Title: Metabolites detected in hippocampus of SAMP8 mice (negative ion mode)

The hippocampus, a region central to memory and affected early in Alzheimer's disease, was analysed by untargeted reversed-phase LC-MS/MS in negative ion mode. The mice came from a study of the senescence-accelerated SAMP8 model, and samples from all groups, including acupuncture-treated animals, were pooled.

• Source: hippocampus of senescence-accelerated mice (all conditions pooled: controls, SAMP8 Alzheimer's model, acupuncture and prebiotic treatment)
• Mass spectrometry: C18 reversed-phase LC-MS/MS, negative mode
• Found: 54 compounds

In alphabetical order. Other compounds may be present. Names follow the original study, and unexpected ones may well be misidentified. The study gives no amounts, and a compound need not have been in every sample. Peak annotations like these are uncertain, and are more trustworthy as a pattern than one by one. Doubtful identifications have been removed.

• 2-Oxoglutaric acid
• 3-Phosphoglyceric acid
• Adenine
• Adrenic acid
• Arachidonic acid
• Arginine
• Ascorbic acid
• Carnosine
• cis-Aconitic acid
• Citric acid
• Cysteinesulfinic acid
• Docosahexaenoic acid
• FA 20:1
• FA 20:2
• FA 22:5
• Glyceric acid
• Glycerophosphoglycerol
• Glycine
• Guanosine
• Homocarnosine
• Hypoxanthine
• IMP
• Lactic acid
• Linoleic acid
• LPA 18:0
• LPE 18:0
• LPE 20:4
• LPE 22:4
• LPE P-18:1
• LPI 16:0
• LPI 18:0
• LPI 18:1
• LPI 20:4
• LPS 18:0
• LPS 18:1
• LPS 22:6
• Lysine
• Malic acid
• N-Acetylalanine
• N-Acetylaspartylglutamic acid
• Palmitic acid
• Palmitoleic acid
• Phenylalanine
• Phosphoenolpyruvic acid
• Pyrophosphate
• Sedoheptulose 7-phosphate
• Serine
• Stearic acid
• Sulfate
• Tryptophan
• Tyrosine
• UDP-galactose
• UDP-N-acetylglucosamine
• Uridine

This hippocampal list contains N-acetylaspartylglutamic acid and homocarnosine, both characteristic of brain tissue. Energy metabolism is represented by glycolytic and citric acid cycle intermediates, and lysophospholipids with polyunsaturated chains are also present. Cysteinesulfinic acid is a precursor of taurine.